Argininic acid

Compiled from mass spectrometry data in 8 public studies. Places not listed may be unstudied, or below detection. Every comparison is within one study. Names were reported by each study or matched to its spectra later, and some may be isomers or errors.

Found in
blood plasma (Homo sapiens)  2 studies
blood serum (Mus musculus)  2 studies
monocytes (Homo sapiens)  1 study
lens fiber cells (Mus musculus)  1 study
cecal content (Rattus norvegicus)  1 study
heart (Sus scrofa)  1 study